**Rabbit plasma metabolites four weeks after Clonorchis sinensis infection versus mock-infected controls (negative ion mode)**

Japanese White rabbits were given Clonorchis sinensis metacercariae by mouth, or phosphate-buffered saline as a mock infection. Ear-vein plasma was profiled by untargeted hydrophilic-interaction LC-MS in negative ion mode, and this page compares the two groups 28 days after infection. C. sinensis is a liver fluke that settles in the bile ducts, where it causes inflammation and fibrosis and raises the risk of cholangiocarcinoma. By four weeks the flukes are maturing in the biliary tree.

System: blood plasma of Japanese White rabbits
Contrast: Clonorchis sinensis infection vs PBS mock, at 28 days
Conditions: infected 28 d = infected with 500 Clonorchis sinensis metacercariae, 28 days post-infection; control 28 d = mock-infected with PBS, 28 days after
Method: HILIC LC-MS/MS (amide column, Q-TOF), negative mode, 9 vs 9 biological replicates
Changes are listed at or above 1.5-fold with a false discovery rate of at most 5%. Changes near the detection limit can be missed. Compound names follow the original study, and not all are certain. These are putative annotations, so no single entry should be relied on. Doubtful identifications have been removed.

Of 105 compounds compared, 2 were higher and none lower in “infected 28 d” than in “control 28 d”.

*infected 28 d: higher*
Compound	Fold change	Replicates agreeing
Glycodeoxycholic acid	3.5x	9/9
Pipecolic acid	1.8x	8/9

Two compounds rise: glycodeoxycholic acid, a glycine-conjugated secondary bile acid, and pipecolic acid, a product of lysine breakdown. Both names come from an untargeted library match and are putative identifications. The same animals were bled repeatedly across the time course, so each group is one cohort sampled at one point.